**Free volatile profiles of Merlot grape berries through development under water deficit and full irrigation over two seasons**

Field-grown Vitis vinifera 'Merlot' vines were either irrigated weekly or left unirrigated from fruit set until stem water potential fell to a moderate deficit, which was then maintained. Whole berries were sampled from before veraison (the onset of colour change and ripening) through to harvest in two consecutive seasons. Free volatiles were collected from the headspace of ground berries by solid-phase microextraction and analysed by gas chromatography-mass spectrometry.

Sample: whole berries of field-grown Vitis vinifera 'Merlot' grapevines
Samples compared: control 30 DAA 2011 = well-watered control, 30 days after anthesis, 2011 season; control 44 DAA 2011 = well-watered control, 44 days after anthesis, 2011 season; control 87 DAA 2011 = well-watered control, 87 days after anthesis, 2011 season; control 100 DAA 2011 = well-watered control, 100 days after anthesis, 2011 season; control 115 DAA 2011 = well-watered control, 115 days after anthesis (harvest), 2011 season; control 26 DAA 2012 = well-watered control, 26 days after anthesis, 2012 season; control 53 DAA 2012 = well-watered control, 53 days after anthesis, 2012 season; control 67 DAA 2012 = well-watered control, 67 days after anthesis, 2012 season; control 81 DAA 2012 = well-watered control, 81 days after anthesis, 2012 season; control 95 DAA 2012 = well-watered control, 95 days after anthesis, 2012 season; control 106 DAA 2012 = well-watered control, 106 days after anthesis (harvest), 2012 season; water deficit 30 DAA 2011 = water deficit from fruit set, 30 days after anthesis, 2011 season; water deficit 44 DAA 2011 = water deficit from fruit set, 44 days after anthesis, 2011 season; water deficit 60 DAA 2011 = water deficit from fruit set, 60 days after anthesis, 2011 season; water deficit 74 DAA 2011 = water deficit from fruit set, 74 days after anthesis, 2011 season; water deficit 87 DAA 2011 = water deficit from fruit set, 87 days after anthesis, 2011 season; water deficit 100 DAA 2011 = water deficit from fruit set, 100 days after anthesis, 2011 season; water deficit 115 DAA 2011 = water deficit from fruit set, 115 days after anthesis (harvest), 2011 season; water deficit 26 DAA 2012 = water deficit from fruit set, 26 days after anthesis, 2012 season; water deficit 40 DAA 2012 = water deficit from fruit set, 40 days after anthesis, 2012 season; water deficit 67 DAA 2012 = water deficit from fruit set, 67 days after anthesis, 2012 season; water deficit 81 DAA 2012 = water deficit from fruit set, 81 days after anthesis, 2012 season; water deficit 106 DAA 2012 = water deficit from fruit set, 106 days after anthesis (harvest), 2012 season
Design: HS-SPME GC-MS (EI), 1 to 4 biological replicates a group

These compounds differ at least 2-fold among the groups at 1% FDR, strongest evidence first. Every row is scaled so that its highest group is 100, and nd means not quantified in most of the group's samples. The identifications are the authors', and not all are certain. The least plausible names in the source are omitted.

metabolite	control 30 DAA 2011	control 44 DAA 2011	control 87 DAA 2011	control 100 DAA 2011	control 115 DAA 2011	control 26 DAA 2012	control 53 DAA 2012	control 67 DAA 2012	control 81 DAA 2012	control 95 DAA 2012	control 106 DAA 2012	water deficit 30 DAA 2011	water deficit 44 DAA 2011	water deficit 60 DAA 2011	water deficit 74 DAA 2011	water deficit 87 DAA 2011	water deficit 100 DAA 2011	water deficit 115 DAA 2011	water deficit 26 DAA 2012	water deficit 40 DAA 2012	water deficit 67 DAA 2012	water deficit 81 DAA 2012	water deficit 106 DAA 2012
Linalool	76	100	6	6	4	74	23	11	8	5	7	98	42	18	18	7	6	8	59	32	13	8	17
Hotrienol	52	100	11	7	3	58	23	10	7	4	5	78	53	26	31	8	6	5	29	46	25	5	8
alpha-Terpineol	72	100	4	3	3	52	21	6	5	3	4	67	74	21	33	7	5	5	29	35	14	4	15
2-Hexenal	19	17	77	61	34	26	8	67	63	47	56	40	15	10	92	85	67	50	24	17	100	47	52
Geraniol	58	31	12	15	9	100	20	21	25	14	20	77	34	7	20	13	24	20	57	23	20	16	23
Heptanol	21	50	56	38	42	19	13	16	42	32	56	23	20	13	42	35	33	85	20	14	20	60	100
1-Octen-3-ol	27	50	38	27	30	15	14	15	29	26	37	24	21	14	35	34	40	70	17	17	21	49	100
Hexanol	51	47	100	20	7	43	16	34	28	16	27	52	17	9	64	46	20	16	33	34	40	11	20
1-Octen-3-one	11	25	30	21	21	11	11	14	21	17	35	15	15	11	20	21	21	48	15	9	13	39	100
Octanol	26	65	33	24	23	18	16	14	31	26	37	22	40	10	45	24	29	47	16	18	16	53	100
Heptanal	13	56	55	43	41	17	19	24	40	33	50	18	31	16	29	31	46	80	29	15	21	71	100
Nonanal	23	36	37	29	34	17	21	32	56	35	59	17	17	10	32	32	45	56	17	17	27	91	100
Nonanol	21	48	37	27	26	17	17	21	42	28	37	21	52	14	48	26	38	47	20	21	22	64	100
beta-Ionone	87	55	45	39	23	77	18	69	51	24	41	100	38	23	94	42	46	32	54	40	56	35	34
2-Heptenal	39	57	41	27	25	31	18	17	22	22	37	46	33	25	42	35	27	60	26	19	17	38	100
Damascenone	40	100	47	31	20	37	29	29	18	16	16	52	91	22	70	31	27	28	20	41	33	14	40
2-Octenal	45	72	41	28	28	35	17	23	29	22	42	50	35	23	41	31	31	66	32	21	20	48	100
Hexanal	22	19	75	75	58	31	32	61	91	67	83	43	56	23	71	99	100	70	33	41	84	50	85

Free linalool, hotrienol and alpha-terpineol are highest in pre-veraison berries of both seasons and drop to low levels after veraison. Hexanal and 2-hexenal follow the opposite course and rise after veraison. Several seven- to nine-carbon volatiles, such as heptanal, nonanal and 1-octen-3-ol, reach their highest values in late-season berries from water-deficit vines in both years; some stages rest on a single sample and a few stages are missing from the series.